## Antibody staining plus FACS sorting versus direct pelleting: lipid changes in mouse peritoneal macrophages (negative-mode LC-MS)

Peritoneal macrophages were elicited in C57BL/6 mice with thioglycollate and collected by lavage. Control cells were snap-frozen straight after washing. Test cells were Fc-blocked, stained with a fluorescent anti-CD45 antibody, and passed whole through a FACS sorter before freezing, mimicking a typical sorting workflow.

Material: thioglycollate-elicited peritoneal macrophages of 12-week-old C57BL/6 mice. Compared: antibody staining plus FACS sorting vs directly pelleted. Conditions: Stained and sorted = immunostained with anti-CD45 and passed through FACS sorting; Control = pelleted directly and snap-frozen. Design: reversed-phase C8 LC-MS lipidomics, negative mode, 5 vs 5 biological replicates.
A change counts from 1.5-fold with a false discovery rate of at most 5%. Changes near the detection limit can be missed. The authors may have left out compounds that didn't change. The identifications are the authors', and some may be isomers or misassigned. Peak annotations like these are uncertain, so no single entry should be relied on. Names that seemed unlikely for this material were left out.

Of 16 compounds compared, 4 were higher and 7 lower in “Stained and sorted” than in “Control”.

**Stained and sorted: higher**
  PE P-36:2	3.5-fold, 5/5 agree
  PI 38:2	2.2-fold, 5/5 agree
  PE 34:3	2.1-fold, 5/5 agree

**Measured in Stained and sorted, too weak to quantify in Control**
  PE P-38:3	5/5 replicates

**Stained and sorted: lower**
  PI 40:4	8.6-fold, 5/5 agree
  PS 40:5	6.4-fold, 4/4 agree
  PS 42:4	6.1-fold, 5/5 agree
  Glycerophosphoethanolamine	3.5-fold, 5/5 agree
  PE 38:2	3.3-fold, 5/5 agree
  Fumaric acid	2.1-fold, 5/5 agree
  PE P-40:6	1.9-fold, 2/2 agree

PI 40:4, PS 40:5 and PS 42:4 fall about six- to nine-fold, while PE P-36:2, PI 38:2 and PE 34:3 rise.